**Trimethylamine**

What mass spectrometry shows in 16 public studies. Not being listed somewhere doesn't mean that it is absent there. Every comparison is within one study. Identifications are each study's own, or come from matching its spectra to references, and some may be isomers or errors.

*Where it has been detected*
- feces (Mus musculus) | 6 studies
- liver (Eleutheronema tetradactylum) | 2 studies
- feces (Homo sapiens) | 2 studies
- intestinal contents (Larimichthys crocea) | 2 studies
- intestine (Eleutheronema tetradactylum) | 1 study
- colon (Mus musculus) | 1 study
- blood plasma (Mus musculus) | 1 study
- intestinal contents (Mus musculus) | 1 study
- intestinal contents (Mus musculus with Escherichia coli) | 1 study

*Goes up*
- DSS-induced colitis vs untreated control, in feces of adult C57BL/6J mice: 4.2-fold (n=8)